# Dehydrotomatine

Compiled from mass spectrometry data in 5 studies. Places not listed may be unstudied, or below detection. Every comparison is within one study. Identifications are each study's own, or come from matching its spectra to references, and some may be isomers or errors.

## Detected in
* leaf (Solanum lycopersicum) | 2 studies
* leaf (Solanum habrochaites) | 1 study
* root tip (Solanum lycopersicum) | 1 study
* fruit (Solanum lycopersicum) | 1 study
* leaf (Solanum lycopersicum with Phytophthora infestans) | 1 study

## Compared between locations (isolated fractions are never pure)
* root tip vs leaf, control plants — Solanum lycopersicum — quantified only in root control (n=6)